== Small molecules detected in cultured Amphidinium cells by GC-MS ==

Amphidinium is a genus of mostly free-living marine dinoflagellates. Cells from mid-exponential cultures were harvested by gentle centrifugation, freeze-dried and extracted in methanol, and the extracts were analysed by GC-MS of trimethylsilyl derivatives. The aim was to describe the compounds that phytoplankton can supply to surrounding seawater bacteria.

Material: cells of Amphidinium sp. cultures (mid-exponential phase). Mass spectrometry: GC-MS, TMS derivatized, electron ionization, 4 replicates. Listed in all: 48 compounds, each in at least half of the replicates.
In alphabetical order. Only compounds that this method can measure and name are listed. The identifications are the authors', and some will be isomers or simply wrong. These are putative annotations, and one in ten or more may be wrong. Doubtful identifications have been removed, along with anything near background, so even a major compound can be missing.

- 2-Keto-gluconic acid
- Adenosine
- Alanine
- Arabinose
- Arachidic acid
- Aspartic acid
- Capric acid
- Citric acid
- Digalactosylglycerol
- Erythronic acid
- FA 16:1
- Fructose
- Fumaric acid
- Galactinol
- Galactonic acid
- Galactose
- Galactosylglycerol
- Gluconic acid
- Gluconolactone
- Glutaric acid
- Glyceric acid
- Glycolic acid
- Gulonic acid
- Heptadecanoic acid
- Heptanoic acid
- Lactic acid
- Leucine
- Linoleic acid
- Malic acid
- Mannose
- MG 16:0
- Myristic acid
- Nicotinamide
- Nicotinic acid
- Nonanoic acid
- Palmitic acid
- Pentadecanoic acid
- Phenylalanine
- Phosphate
- Phytol
- Ribonic acid
- Ribose
- Stearic acid
- Succinic acid
- Threonic acid
- Trehalose
- Tyrosine
- Urea

Besides common central-metabolism acids and sugars, this dinoflagellate profile includes galactinol and both mono- and digalactosylglycerol, which relate to galactose-containing sugars and chloroplast membrane lipids. Aromatic amino acids phenylalanine and tyrosine were also detected. Identifications are putative spectral-library matches.